**Metabolites in stool from adult women (mothers of infants)**

Stool was collected at home from women whose infants, and whose own mothers, were also sampled, then freeze-dried and profiled by gas chromatography–mass spectrometry. Alkyl chloroformate derivatization in aqueous medium lets the method capture volatile short-chain fatty acids along with amino acids, longer fatty acids and aromatic products of gut bacteria. Much of the fecal metabolome comes from bacterial fermentation of undigested carbohydrate and protein.

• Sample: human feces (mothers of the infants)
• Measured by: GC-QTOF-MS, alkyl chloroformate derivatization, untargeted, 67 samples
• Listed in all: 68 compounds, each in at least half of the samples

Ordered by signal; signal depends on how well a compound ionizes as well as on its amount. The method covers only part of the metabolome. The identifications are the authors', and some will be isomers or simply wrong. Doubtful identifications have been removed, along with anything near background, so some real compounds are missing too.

| Molecule | Seen in |
| --- | --- |
| Palmitic acid | 67/67 |
| Acetic acid | 67/67 |
| Isovaleric acid | 67/67 |
| Stearic acid | 67/67 |
| p-Cresol | 67/67 |
| Aspartic acid | 67/67 |
| 2-Methylbutyric acid | 67/67 |
| Valeric acid | 67/67 |
| Succinic acid | 67/67 |
| Glutamic acid | 67/67 |
| Hydrocinnamic acid | 67/67 |
| Proline | 67/67 |
| beta-Alanine | 67/67 |
| Indole | 67/67 |
| Tyrosine | 67/67 |
| Phenylacetic acid | 67/67 |
| Linoleic acid or Oleic acid | 67/67 |
| 12-Methyltetradecanoic acid | 67/67 |
| 5-Aminopentanoic acid | 67/67 |
| Caproic acid | 67/67 |
| 2-Aminobutyric acid | 67/67 |
| Glutaric acid | 67/67 |
| Nicotinic acid | 67/67 |
| Malonic acid | 67/67 |
| Azelaic acid | 67/67 |
| Myristic acid | 67/67 |
| N-Acetylaspartic acid | 67/67 |
| Methylsuccinic acid | 67/67 |
| Pentadecanoic acid | 67/67 |
| 3-Methylindole | 67/67 |
| 13-Methylmyristic acid | 67/67 |
| Tryptophan | 67/67 |
| Caprylic acid | 67/67 |
| Capric acid | 63/67 |
| Putrescine | 67/67 |
| Citric acid | 67/67 |
| Pyroglutamic acid | 67/67 |
| Alanine | 67/67 |
| 2-Oxobutanoic acid | 67/67 |
| 3-Methyladipic acid | 67/67 |
| Suberic acid | 67/67 |
| 12-Methyltridecanoic acid | 67/67 |
| Pimelic acid | 67/67 |
| Propionic acid | 67/67 |
| FA 20:1 | 67/67 |
| Sarcosine | 67/67 |
| Isopalmitic acid or Anteisopalmitic acid | 67/67 |
| Indole-3-acetic acid | 67/67 |
| Lauric acid | 67/67 |
| 15-Methylpalmitic acid | 67/67 |
| FA 13:0 | 67/67 |
| Behenic acid | 67/67 |
| Heptadecanoic acid | 67/67 |
| Anthranilic acid | 67/67 |
| Cysteine | 67/67 |
| 14-Methylhexadecanoic acid | 67/67 |
| Dodecanedioic acid | 67/67 |
| 11-Methyldodecanoic acid | 67/67 |
| Arachidonic acid | 67/67 |
| Undecanoic acid | 60/67 |
| Ethylmalonic acid | 67/67 |
| FA 20:3 | 67/67 |
| Undecanedioic acid | 67/67 |
| Nonanoic acid | 42/67 |
| Acetoacetic acid | 67/67 |
| Heptanoic acid | 67/67 |
| Docosahexaenoic acid | 67/67 |
| FA 22:5 | 39/67 |

Long-chain fatty acids (palmitic, stearic) and short- and branched-chain acids (acetic, isovaleric, 2-methylbutyric, valeric) lead the list. Bacterial breakdown products of aromatic amino acids are also prominent, including p-cresol, indole, phenylacetic and hydrocinnamic acid. Ranks reflect instrument response, which differs between compounds, so propionic acid's low position need not mean it is scarce.